## Palmitoleic acid (entries 1 to 160 of 320)

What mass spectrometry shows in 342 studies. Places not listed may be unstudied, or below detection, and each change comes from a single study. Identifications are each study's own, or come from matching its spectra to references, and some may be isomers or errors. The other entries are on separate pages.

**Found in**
- blood plasma (Homo sapiens); 30 studies
- blood serum (Mus musculus); 24 studies
- blood serum (Homo sapiens); 23 studies
- liver (Mus musculus); 22 studies
- feces (Mus musculus); 18 studies
- feces (Homo sapiens); 17 studies
- cecal contents (Mus musculus); 5 studies
- heart (Mus musculus); 5 studies
- blood plasma (Mus musculus); 5 studies
- head (Drosophila melanogaster); 4 studies
- colon contents (Mus musculus); 4 studies
- blood serum (Rattus norvegicus); 4 studies
- blood plasma (Equus caballus); 3 studies
- cecal contents (Gallus gallus); 3 studies
- gastrocnemius muscle (Mus musculus); 3 studies
- brain (Mus musculus); 3 studies
- cultured cells (Saccharomyces cerevisiae); 3 studies
- blood serum (Sus scrofa); 3 studies
- blood serum (Bos taurus); 2 studies
- milk (Bos taurus); 2 studies
- intestinal contents (Cyprinus carpio); 2 studies
- liver (Eleutheronema tetradactylum); 2 studies
- cultured cells (Escherichia coli); 2 studies
- blood serum (Gallus gallus); 2 studies
- saliva (Homo sapiens); 2 studies
- seminal plasma (Homo sapiens); 2 studies
- MDA-MB-231 cells (Homo sapiens); 2 studies
- breast milk (Homo sapiens); 2 studies
- intestinal contents (Larimichthys crocea); 2 studies
- kidney (Mus musculus); 2 studies
- quadriceps muscle (Mus musculus); 2 studies
- embryonic fibroblasts (Mus musculus); 2 studies
- liver (Rattus norvegicus); 2 studies
- cultured cells (Salmonella enterica); 2 studies
- mesenteric adipose tissue (Sus scrofa); 2 studies
- subcutaneous adipose tissue (Sus scrofa); 2 studies
- pericardial adipose tissue (Sus scrofa); 2 studies
- retroperitoneal adipose tissue (Sus scrofa); 2 studies
- cultured cells (Acidithiobacillus ferrooxidans); 1 study
- cultured cells (Aeromonas veronii); 1 study
- feces (Andrias davidianus); 1 study
- larva (Anisakis simplex); 1 study
- subcutaneous adipose tissue (Anser cygnoides); 1 study
- visceral adipose tissue (Anser cygnoides); 1 study
- midgut (Bombyx mori); 1 study
- whole larva (Bombyx mori); 1 study
- liver (Bos grunniens); 1 study
- milk (Bos grunniens); 1 study
- jejunal contents (Bos taurus); 1 study
- kefir (Bos taurus); 1 study
- rumen fluid (Bos taurus); 1 study
- milk (Bubalus bubalis); 1 study
- milk (Camelus bactrianus); 1 study
- cultured cells (Candida albicans); 1 study
- cultured cells (Candida glabrata); 1 study
- cultured cells (Candidozyma auris); 1 study
- semen (Capra hircus); 1 study
- skin (Capra hircus); 1 study
- rumen fluid (Capra hircus); 1 study
- rectal contents (Capra hircus); 1 study
- ovary (Capra hircus); 1 study
- uterus (Capra hircus); 1 study
- shoot apical meristem (Carica papaya); 1 study
- cultured cells (Chlamydomonas reinhardtii); 1 study
- hypocotyl (Cucurbita moschata); 1 study
- intestine (Danio rerio); 1 study
- carcass (Drosophila melanogaster); 1 study
- gut (Drosophila melanogaster); 1 study
- whole body (Drosophila melanogaster); 1 study
- muscle (Drosophila melanogaster); 1 study
- brain (Eleutheronema tetradactylum); 1 study
- intestine (Eleutheronema tetradactylum); 1 study
- milk (Equus asinus); 1 study
- milk (Equus caballus); 1 study
- feces (Felis catus); 1 study
- fruit (Fragaria x ananassa); 1 study
- lung (Gallus gallus); 1 study
- lung (Gallus gallus with Avian orthoavulavirus 1); 1 study
- blood plasma (Gallus gallus); 1 study
- blood plasma (Gallus gallus with Mycoplasma synoviae); 1 study
- seminal plasma (Gallus gallus); 1 study
- HEK293 cells (Homo sapiens); 1 study
- heart (Homo sapiens); 1 study
- iPSC-derived cardiomyocytes (Homo sapiens); 1 study
- HL-60 cells (Homo sapiens); 1 study
- bronchoalveolar lavage fluid (Homo sapiens with Mycoplasma pneumoniae); 1 study
- Huh7 cells (Homo sapiens); 1 study
- H1792 cells (Homo sapiens); 1 study
- colostrum (Homo sapiens); 1 study
- A549 cells (Homo sapiens); 1 study
- left atrial appendage (Homo sapiens); 1 study
- synovial fluid (Homo sapiens); 1 study
- tear fluid (Homo sapiens); 1 study
- pluripotent stem cells (Homo sapiens); 1 study
- definitive endoderm (Homo sapiens); 1 study
- biliary organoids (Homo sapiens); 1 study
- H1975 cells (Homo sapiens); 1 study
- Ramos cells (Homo sapiens); 1 study
- PC-3M cells (Homo sapiens); 1 study
- skin (Homo sapiens); 1 study
- HEK293T cells (Homo sapiens); 1 study
- patient-derived xenograft tumor (Homo sapiens with Mus musculus); 1 study
- breast tumor (Homo sapiens); 1 study
- meconium (Homo sapiens); 1 study
- HepaRG cells (Homo sapiens); 1 study
- semen (Homo sapiens); 1 study
- MCF-7 cells (Homo sapiens); 1 study
- milk (Homo sapiens); 1 study
- pancreatic islets (Homo sapiens); 1 study
- glioblastoma xenograft (Homo sapiens with Mus musculus); 1 study
- nasal mucus (Homo sapiens); 1 study
- Jurkat cells (Homo sapiens); 1 study
- regulatory T cells (Homo sapiens); 1 study
- in vitro-differentiated adipocytes (Homo sapiens); 1 study
- pancreas (Homo sapiens); 1 study
- Panc 10.05 cells (Homo sapiens); 1 study
- ISE6 cells (Ixodes scapularis); 1 study
- ISE6 cells (Ixodes scapularis with Anaplasma phagocytophilum); 1 study
- ISE6 cells (Ixodes scapularis with Borrelia burgdorferi); 1 study
- ISE6 cells (Ixodes scapularis with Rickettsia buchneri); 1 study
- cultured cells (Klebsiella pneumoniae); 1 study
- cultured cells (Komagataella phaffii); 1 study
- bud (Lycium barbarum); 1 study
- anterior insular cortex (Macaca fascicularis); 1 study
- parietal cortex (Macaca fascicularis); 1 study
- primary visual cortex (Macaca fascicularis); 1 study
- feces (Manis javanica with Manis pentadactyla); 1 study
- chondrocytes (Mus musculus); 1 study
- sperm (Mus musculus); 1 study
- feces (Mus musculus with Chlamydia muridarum); 1 study
- oral squamous cell carcinoma (Mus musculus); 1 study
- hepatocellular carcinoma (Mus musculus); 1 study
- feces (Mus musculus with Rhizopus microsporus); 1 study
- Kupffer cells (Mus musculus); 1 study
- jejunum (Mus musculus); 1 study
- BV-2 cells (Mus musculus); 1 study
- tumor-associated macrophages (Mus musculus); 1 study
- frontal lobe (Mus musculus); 1 study
- hippocampus (Mus musculus); 1 study
- 4T1 tumor (Mus musculus); 1 study
- MSIE cells (Mus musculus); 1 study
- intestine (Mus musculus); 1 study
- lung (Mus musculus); 1 study
- brown adipocytes (Mus musculus); 1 study
- gut contents (Mus musculus); 1 study
- intestinal contents (Mus musculus); 1 study
- intestinal contents (Mus musculus with Escherichia coli); 1 study
- stomach (Mus musculus); 1 study
- epididymal white adipose tissue (Mus musculus); 1 study
- skeletal muscle (Mus musculus); 1 study
- visceral white adipose tissue (Mus musculus); 1 study
- colon (Mus musculus); 1 study
- embryonic stem cells (Mus musculus); 1 study
- prostate (Mus musculus); 1 study
- placenta (Mus musculus); 1 study
- fetal serum (Mus musculus); 1 study
- Th1 cells (Mus musculus); 1 study
- cerebral cortex (Mus musculus); 1 study
- entorhinal cortex (Mus musculus); 1 study
- primary visual cortex (Mus musculus); 1 study